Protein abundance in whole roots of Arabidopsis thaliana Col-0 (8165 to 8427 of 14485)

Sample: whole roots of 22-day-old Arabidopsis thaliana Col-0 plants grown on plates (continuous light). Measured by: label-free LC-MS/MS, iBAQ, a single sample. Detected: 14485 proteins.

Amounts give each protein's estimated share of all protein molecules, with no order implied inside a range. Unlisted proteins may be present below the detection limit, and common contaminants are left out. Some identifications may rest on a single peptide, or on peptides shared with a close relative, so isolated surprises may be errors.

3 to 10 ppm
gene	name
AAP19-2	AP-1 complex subunit sigma-2
ABCB24	ABC transporter B family member 24, mitochondrial
ABCC8	ABC transporter C family member 8
ABCG7	ABC transporter G family member 7
ACS7	1-aminocyclopropane-1-carboxylate synthase 7
ADC2	Arginine decarboxylase 2
AEE9	Probable acyl-activating enzyme 9
AGO3	Protein argonaute 3
ALMT9	Aluminum-activated malate transporter 9
AMC7	Metacaspase-7
ANT1	Amino acid transporter ANT1
APC5	Anaphase-promoting complex subunit 5
APD2	E3 ubiquitin-protein ligase APD2
ARD4	Acireductone dioxygenase 4
ASF1B	Histone chaperone ASF1B
ASK21	SKP1-like protein 21
At1g04350	1-aminocyclopropane-1-carboxylate oxidase homolog 6
At1g04985	(thale cress) hypothetical protein
At1g07080	At1g07080/F10K1_15
At1g07550	Probable LRR receptor-like serine/threonine-protein kinase At1g07550
At1g09500	AT1G09500 protein
At1g10640	Polygalacturonase
At1g11170	Lysine ketoglutarate reductase trans-splicing-like protein (DUF707)
At1g11540	Sulfite exporter TauE/SafE family protein 1
At1g12800	Uncharacterized protein At1g12800
At1g13130	At1g13130
At1g13920	Remorin family protein
At1g15730	At1g15730/F7H2_7
At1g16810	(thale cress) hypothetical protein
At1g22910	RNA-binding (RRM/RBD/RNP motifs) family protein
At1g25530	Lysine histidine transporter-like 6
At1g29960	Peptidase S26 domain-containing protein
At1g35420	Carboxymethylenebutenolidase homolog
At1g48100	Polygalacturonase At1g48100
At1g48570	RanBP2-type domain-containing protein
At1g48840	Heat-inducible transcription repressor (DUF639)
At1g50060	Pathogenesis-related protein 1
At1g53440	Probable LRR receptor-like serine/threonine-protein kinase At1g53440
At1g56220	Dormancy-associated protein homolog 3
At1g59520	(thale cress) hypothetical protein
At1g60990	Putative transferase At1g60990, chloroplastic
At1g64840	F-box/kelch-repeat protein At1g64840
At1g72820	Solute carrier family 25 member 44
At1g79020	Enhancer of polycomb-like protein
At1g79630	Probable protein phosphatase 2C 18
At1g79740	F20B17.17
At1g80530	Major facilitator superfamily protein
At2g14045	At2g14045
At2g14110	Haloacid dehalogenase-like hydrolase (HAD) superfamily protein
At2g15900	Sorting nexin-13
At2g16250	Probable LRR receptor-like serine/threonine-protein kinase At2g16250
At2g19780	Cell wall hydroxyproline-rich glycoprotein
At2g19870	rRNA methyltransferase 1, mitochondrial
At2g24690	B3 domain-containing protein REM-like 1
At2g24990	Serine/threonine-protein kinase RIO1
At2g25320	TRAF-like family protein
At2g27360	GDSL esterase/lipase At2g27360
At2g38600	HAD superfamily, subfamily IIIB acid phosphatase
At2g39518	CASP-like protein 4D2
AT2G42450	
At2g44580	Zinc ion binding protein
At2g45630	Putative glycerate dehydrogenase
At2g46420	At2g46420/F11C10.11
At2g47020	Peptide chain release factor 1, mitochondrial
At3g04560	F7O18.3 protein
At3g04950	SEC-C motif protein
At3g05190	Branched-chain-amino-acid aminotransferase-like protein 1
At3g06920	Pentatricopeptide repeat-containing protein At3g06920
At3g09490	Uncharacterized protein
At3g10030	UMP kinase
At3g11960	Cleavage and polyadenylation specificity factor (CPSF) A subunit protein
At3g17930	DAC
At3g20040	Hexokinase-4
At3g24080	KRR1 family protein
At3g24315	Sec20 C-terminal domain-containing protein
At3g24360	3-hydroxyisobutyryl-CoA hydrolase-like protein 4, mitochondrial
At3g27770	Transmembrane protein
At3g28760	3-dehydroquinate synthase
At3g29185	Uncharacterized protein At3g29185
At3g29680	BAHD acyltransferase At3g29680
At3g48800	(thale cress) hypothetical protein
At3g49310	Uncharacterized protein At3g49310
At3g50840	BTB/POZ domain-containing protein At3g50840
At3g58640	non-specific serine/threonine protein kinase
At3g61210	(thale cress) hypothetical protein
At3g61690	Uncharacterized protein
At3g61770	(thale cress) hypothetical protein
At3g62450	(thale cress) hypothetical protein
AT3G62650	
At4g01650	Polyketide cyclase / dehydrase and lipid transport protein
At4g10955	GDSL esterase/lipase At4g10955
At4g14096	F-box/LRR-repeat protein At4g14096
AT4G14350	
At4g14615	Uncharacterized protein
AT4G14840	
At4g15630	CASP-like protein 1E1
At4g17560	Large ribosomal subunit protein bL19cz
At4g18372	Small nuclear ribonucleoprotein family protein
At4g20320	CTP synthase (glutamine hydrolyzing)
At4g26160	Thioredoxin-like 2-1, chloroplastic
At4g28360	Large ribosomal subunit protein uL22c
At4g29440	Uncharacterized protein AT4g29440
At4g33080	non-specific serine/threonine protein kinase
At4g33945	Armadillo repeat-containing protein 6
At4g36390	CDK5RAP1-like protein
At4g37090	Uncharacterized protein
AT4G38500	
At5g03560	AT5g03560/F12E4
AT5G04480	
At5g05950	(thale cress) hypothetical protein
At5g06590	Uncharacterized protein
At5g09270	(thale cress) hypothetical protein
At5g10070	18S rRNA aminocarboxypropyltransferase
At5g12320	(thale cress) hypothetical protein
At5g14285	TLC domain-containing protein At5g14285
At5g15880	At5g15880
At5g22620	Probable 2-carboxy-D-arabinitol-1-phosphatase
At5g26880	AGL26
At5g27670	Probable histone H2A.5
AT5G38340	
At5g48660	Endoplasmic reticulum transmembrane protein
At5g51130	Probable RNA methyltransferase At5g51130
At5g57230	Thioredoxin superfamily protein
At5g57410	(thale cress) hypothetical protein
At5g58480	Glucan endo-1,3-beta-glucosidase 9
At5g60170	RNA binding (RRM/RBD/RNP motifs) family protein
At5g63930	Probable leucine-rich repeat receptor-like protein kinase At5g63930
At5g64380	fructose-bisphosphatase
At5g64690	Uncharacterized protein
At5g67220	tRNA-dihydrouridine(16/17) synthase [NAD(P)(+)]
At5g67610	Transmembrane protein (DUF2215)
ATG8I	Autophagy-related protein 8i
BAC1	Mitochondrial arginine transporter BAC1
BAM8	Beta-amylase 8
BCA6	Beta carbonic anhydrase 6, mitochondrial
BHLH80	Transcription factor bHLH80
BPM5	BTB/POZ and MATH domain-containing protein 5
BRCC36B	
CDA6	Cytidine deaminase 6
CHL	Chloroplastic lipocalin
CLPD	Chaperone protein ClpD, chloroplastic
COX19-2	
CPK27	Calcium-dependent protein kinase 27
CRSP	CO(2)-response secreted protease
CRY1	Cryptochrome-1
CTF2B	
CTL2	Chitinase-like protein 2
CYCA2-1	Cyclin-A2-1
CYP716A2	Cytochrome P450 716A2
CYP79B3	Tryptophan N-monooxygenase 2
CYP82C2	Xanthotoxin 5-hydroxylase CYP82C2
CYP96A1	
DGAT1	Diacylglycerol O-acyltransferase 1
DGK7	Diacylglycerol kinase 7
DYW7	Pentatricopeptide repeat-containing protein At1g19720
ENODL16	Early nodulin-like protein 16
EX1	Protein EXECUTER 1, chloroplastic
EX2	Protein EXECUTER 2, chloroplastic
EXPA25	Expansin-A25
FAD6	Omega-6 fatty acid desaturase, chloroplastic
FBP1	Folate-binding protein 1
FDC1	Ferredoxin C 1, chloroplastic
FH6	Formin-like protein 6
FOLB1	Dihydroneopterin aldolase 1
FTRA1	Ferredoxin-thioredoxin reductase subunit A1, chloroplastic
GGT2	Glutathione hydrolase 2
GIR1	Protein GL2-INTERACTING REPRESSOR 1
GLR3.4	Glutamate receptor 3.4
GPAT6	Glycerol-3-phosphate 2-O-acyltransferase 6
GPAT8	Probable glycerol-3-phosphate acyltransferase 8
GUX5	Putative UDP-glucuronate:xylan alpha-glucuronosyltransferase 5
HIPP07	Heavy metal-associated isoprenylated plant protein 7
HO1	Heme oxygenase 1, chloroplastic
HY2	Phytochromobilin:ferredoxin oxidoreductase, chloroplastic
ICMTB	Protein-S-isoprenylcysteine O-methyltransferase B
ICU11	2-oxoglutarate and iron-dependent oxygenase domain-containing protein ICU11
IQD5	Protein IQ-DOMAIN 5
KCS3	3-ketoacyl-CoA synthase 3
KIN10C	Kinesin-like protein KIN-10C
KNAT5	Homeobox protein knotted-1-like 5
LAC2	Laccase-2
LBD1	LOB domain-containing protein 1
LPAT4	Probable 1-acyl-sn-glycerol-3-phosphate acyltransferase 4
MBD1	Methyl-CpG-binding domain-containing protein 1
MED14	Mediator of RNA polymerase II transcription subunit 14
MEKK1	Mitogen-activated protein kinase kinase kinase 1
MIOX4	Inositol oxygenase 4
MMS19	MMS19 nucleotide excision repair protein homolog
MNS4	Alpha-mannosidase I MNS4
MPK17	Mitogen-activated protein kinase 17
MSL5	Mechanosensitive ion channel protein 5
MSRB1	Peptide methionine sulfoxide reductase B1, chloroplastic
MTP11	Metal tolerance protein 11
NADK2	NAD kinase 2, chloroplastic
NDT1	Nicotinamide adenine dinucleotide transporter 1, chloroplastic
NET1C	Protein NETWORKED 1C
NIC2	Nicotinamidase 2
NPGR2	Protein NPGR2
NRPB6B	DNA-directed RNA polymerases II and V subunit 6B
NSUN5	25S rRNA (cytosine-C(5))-methyltransferase NSUN5
OBE4	Protein OBERON 4
OFUT31	O-fucosyltransferase 31
OFUT36	O-fucosyltransferase 36
ORP4A	Oxysterol-binding protein-related protein 4A
PAP13	Probable plastid-lipid-associated protein 13, chloroplastic
PAT18	Protein S-acyltransferase 18
PAT1H1	Protein PAT1 homolog 1
PDLP1	Plasmodesmata-located protein 1
PDLP6	Plasmodesmata-located protein 6
PEX19-1	Peroxisome biogenesis protein 19-1
PGL1	Probable 6-phosphogluconolactonase 1
PHT4;4	Ascorbate transporter, chloroplastic
PHYC	Phytochrome C
PI	Floral homeotic protein PISTILLATA
PIRL2	Plant intracellular Ras-group-related LRR protein 2
PLDALPHA4	Phospholipase D alpha 4
PMIR1	Protein PLASTID MOVEMENT IMPAIRED 1-RELATED 1
PP2C63	Probable protein phosphatase 2C 63
PRA1F2	PRA1 family protein F2
PRAF1	PH, RCC1 and FYVE domains-containing protein 1
PTPMT2	Phosphatidylglycerophosphate phosphatase PTPMT2
PUB14	U-box domain-containing protein 14
PUKI	Pseudouridine kinase
PUP18	Probable purine permease 18
QRT3	Polygalacturonase QRT3
RAD50	DNA repair protein RAD50
RDL3	Probable cysteine protease RDL3
REF6	Lysine-specific demethylase REF6
RF298	Putative E3 ubiquitin-protein ligase RF298
RH34	DEAD-box ATP-dependent RNA helicase 34
RL2	Protein RADIALIS-like 2
ROS3	Protein REPRESSOR OF SILENCING 3
RPL17	Large ribosomal subunit protein bL17c
RPN5B	26S proteasome non-ATPase regulatory subunit 12 homolog B
RRT2	Rhamnogalacturonan I rhamnosyltransferase 1
RST1	Protein RST1
RTNLB14	Reticulon-like protein B14
SAC3	Phosphoinositide phosphatase SAC3
SAG101	Senescence-associated carboxylesterase 101
SCL14	Scarecrow-like protein 14
SEC16B	Protein transport protein SEC16B homolog
SK1	Shikimate kinase 1, chloroplastic
SK2	Shikimate kinase 2, chloroplastic
SOQ1	Protein SUPPRESSOR OF QUENCHING 1, chloroplastic
SPL2	E3 ubiquitin-protein ligase SPL2
SPL4	Squamosa promoter-binding-like protein 4
SRPK4	
SUF4	Protein SUPPRESSOR OF FRI 4
SUVR5	Histone-lysine N-methyltransferase SUVR5
TAF12	Transcription initiation factor TFIID subunit 12
TGA9	Transcription factor TGA9
THO5A	THO complex subunit 5A
TKPR1	Tetraketide alpha-pyrone reductase 1
TTN9	
UBC22	Ubiquitin-conjugating enzyme E2 22
UBP23	Ubiquitin carboxyl-terminal hydrolase 23
UGT79B7	UDP-glycosyltransferase 79B7
UROS	Uroporphyrinogen-III synthase, chloroplastic
VTE6	Protein VTE6, chloroplastic
WRKY6	WRKY transcription factor 6
XTH33	Probable xyloglucan endotransglucosylase/hydrolase protein 33
YCF37	
ZFN2	Zinc finger CCCH domain-containing protein 26